## DG 32:1

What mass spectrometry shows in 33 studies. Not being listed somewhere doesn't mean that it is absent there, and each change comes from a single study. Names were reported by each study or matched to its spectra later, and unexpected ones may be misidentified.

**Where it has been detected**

  blood plasma (Homo sapiens); 5 studies
  liver (Mus musculus); 2 studies
  cultured cells (Escherichia coli); 1 study
  blood (Homo sapiens); 1 study
  skeletal muscle (Homo sapiens); 1 study
  heart left ventricle (Homo sapiens); 1 study
  neuroblastoma PDX-derived organoid cells (Homo sapiens); 1 study
  breast milk (Homo sapiens); 1 study
  feces (Homo sapiens); 1 study
  gingiva (Homo sapiens); 1 study
  THP-1 macrophages (Homo sapiens); 1 study
  OVCAR-8 cells (Homo sapiens); 1 study
  blood serum (Mus musculus); 1 study
  gastrocnemius muscle (Mus musculus); 1 study
  C2C12 cells (Mus musculus); 1 study
  heart (Mus musculus); 1 study
  blood plasma (Mus musculus); 1 study
  inner ear (Mus musculus); 1 study
  epididymal white adipose tissue (Mus musculus); 1 study
  skeletal muscle (Mus musculus); 1 study
  visceral white adipose tissue (Mus musculus); 1 study
  brown adipose tissue (Mus musculus); 1 study
  cerebral cortex (Mus musculus); 1 study
  liver (Rattus norvegicus); 1 study
  cultured cells (Saccharomyces cerevisiae); 1 study
  cultured cells (Schizosaccharomyces pombe); 1 study

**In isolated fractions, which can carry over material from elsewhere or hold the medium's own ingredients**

  cultured cells, extracellular vesicles (Bacillus cereus); 1 study
  abdomen, cuticle surface (Drosophila melanogaster); 1 study
  adult, cuticle surface (Drosophila melanogaster); 1 study
  BV-2 cells, culture medium (Mus musculus); 1 study
  brain, synaptic junctions (Mus musculus); 1 study
  hepatocytes, lipid droplets (Mus musculus); 1 study

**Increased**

  human EDTA blood plasma from adults in HLA-identical sibling stem cell transplant pairs | transplant recipients without GVHD (day 90) vs healthy sibling donors | 1.6x (n=30)
  human EDTA blood plasma from adults in HLA-identical sibling stem cell transplant pairs | transplant recipients at acute GVHD onset vs healthy sibling donors | 1.5x (n=26)
  mouse C2C12 cells | brown adipocyte-like differentiation (96 h) vs undifferentiated, wild type | 2.4x (n=3)
  human OVCAR-8 ovarian carcinoma cells | MMD knockout (empty vector) vs non-targeting control | 1.9x (n=3)
  human OVCAR-8 ovarian carcinoma cells | MBOAT7 sgRNA vs non-targeting sgRNA, both with empty vector | 1.7x (n=3)
  skeletal muscle of adult male C57BL/6J mice | high-fat diet vs standard diet, wild type | 3.4x (n=5)
  visceral white adipose tissue of adult male C57BL/6J mice | high-fat diet vs standard diet, wild type | 3.4x (n=5)
  visceral white adipose tissue of adult male C57BL/6J mice | high-fat diet vs standard diet, NQO1 transgenic | 3.1x (n=5)

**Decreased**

  mouse C2C12 cells | Scd1 knockout vs wild type, both differentiated with 10 µM oleic acid | 5.6x (n=3)
  mouse C2C12 cells | 10 µM oleic acid vs none, Scd1 knockout differentiated for 96 h | 3.3x (n=3)
  SV40 large T-immortalized mouse embryonic fibroblasts | TOFA (8 h) vs DMSO | 5.3x (n=3)
  SV40 large T-immortalized mouse embryonic fibroblasts | TOFA plus erastin vs erastin alone (8 h) | 5x (n=3)